# Metabolites in purple branch bark of the hybrid willow Salix × jiangsuensis 'J1053' (positive ion mode)

Purple bark was collected from branches of 'J1053', a shrub willow hybrid of Salix suchowensis and Salix dasyclados, frozen in liquid nitrogen and extracted in cold aqueous methanol. Positive-ion reverse-phase liquid chromatography with Orbitrap mass spectrometry was used, which detects anthocyanins, flavonoids, amino acids and choline compounds. The study proposed that anthocyanins and carotenoids together give this bark its purple colour.

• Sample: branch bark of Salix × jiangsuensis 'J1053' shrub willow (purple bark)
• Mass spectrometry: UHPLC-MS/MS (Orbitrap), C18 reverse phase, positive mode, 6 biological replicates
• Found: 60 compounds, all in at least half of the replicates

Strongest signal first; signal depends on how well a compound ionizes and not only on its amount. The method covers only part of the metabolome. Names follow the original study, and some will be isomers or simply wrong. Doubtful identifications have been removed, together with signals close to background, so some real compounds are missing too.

• Kuromanin
• Quercetin
• Choline
• Procyanidin B2
• Taxifolin
• Tremulacin
• Glutamic acid
• Avicularin
• Epigallocatechin
• Glutamine
• Myricetin
• Naringenin
• Maltose
• Glutathione
• 4-Hydroxycinnamic acid
• Phosphocholine
• Adenosine
• Glutathione disulfide
• Kaempferol
• Glucose 1-phosphate
• Pantothenic acid
• Trigonelline
• LPC 18:3
• Phenylalanine
• Threonine
• Isoleucine
• Aspartic acid
• LPE 18:2
• Allantoin
• Pyroglutamic acid
• LPE 18:3
• Proline
• Ferulic acid
• MG 18:0
• Uracil
• Tyrosine
• gamma-Glu-Cys
• Asparagine
• Protocatechuic acid
• Glycerol 3-phosphate
• Lysine
• Arginine
• MG 16:0
• Pelargonidin
• Methionine
• LPC 14:0
• MG 18:1
• Guanosine
• 9,10,11-Trihydroxy-12-octadecenoic acid
• Citrulline
• 9,10,13-TriHODE
• Gly-Pro
• Cytidine
• 9-OxoODE
• Histidine
• NAD+
• Ornithine
• Hypoxanthine
• Xanthine
• Abscisic acid

The anthocyanin kuromanin (cyanidin 3-O-glucoside) leads, followed by quercetin and choline. Other flavonoids, including procyanidin B2, taxifolin, avicularin, epigallocatechin and myricetin, are prominent alongside the willow salicinoid tremulacin.